**Metabolites of Chlorella sp. AMC-2 cells grown at low salinity with norfloxacin (LC-MS, negative mode)**

Chlorella sp. AMC-2 is a halotolerant green microalga being studied for treating aquaculture wastewater that contains antibiotics. Here the cells were grown for nine days in synthetic aquaculture wastewater at 1 ppt salinity with 100 µg/L norfloxacin, a fluoroquinolone antibiotic that inhibits bacterial DNA gyrase and that the alga can take up and transform. Cell pellets were extracted with acetonitrile–methanol and profiled by untargeted reverse-phase LC-MS in negative ion mode.

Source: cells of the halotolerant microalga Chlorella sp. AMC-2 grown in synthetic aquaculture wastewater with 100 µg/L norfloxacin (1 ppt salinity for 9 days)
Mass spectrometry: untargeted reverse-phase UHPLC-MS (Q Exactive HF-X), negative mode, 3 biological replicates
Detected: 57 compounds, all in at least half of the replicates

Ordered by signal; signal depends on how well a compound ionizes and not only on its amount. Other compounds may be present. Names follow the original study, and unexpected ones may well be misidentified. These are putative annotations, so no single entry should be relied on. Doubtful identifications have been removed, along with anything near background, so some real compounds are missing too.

Glucose 6-phosphate
LPE 18:1
LPG 16:0
LPC 18:1
Sucrose
Sedoheptulose 7-phosphate
Glycerophosphoinositol
LPE 16:0
LPE 16:1
Galactosylglycerol
Malic acid
SQDG 32:0
Fructose
MGMG 16:3
LPC 18:2
DGDG 16:1_18:1
PG 36:2
Glycerol 3-phosphate
LPA 18:2
LPE 18:3
LPE 18:2
Glutamic acid
Glucose
DGMG 18:3
Succinic acid
LPA 18:3
Ribulose 5-phosphate
Xanthine
Inosine
LPC 16:1
Glycerophosphoethanolamine
Citric acid
FAD
UDP-galactose
UMP
Pseudouridine
Arginine
Ile-Pro
Serine
N-Acetylglutamic acid
2-Oxoglutaric acid
Guanosine
Malonic acid
Aspartic acid
Uridine
Sedoheptulose
Pantothenic acid
SQDG 18:1_18:1
Gly-Ile
IMP
Thymidine
Val-Ile
NAD+
Glu-Leu
Ala-Leu
Leu-Ser
ADP

Glucose 6-phosphate is the most intense signal. Other sugar phosphates from the Calvin cycle and the pentose phosphate pathway, such as sedoheptulose 7-phosphate and ribulose 5-phosphate, appear as well. Lysophospholipids are prominent, along with the galactolipid breakdown product galactosylglycerol, and chloroplast glycolipid species (SQDG, MGMG, DGMG, DGDG) appear at lower levels, while NAD+ and ADP sit near the bottom of the list.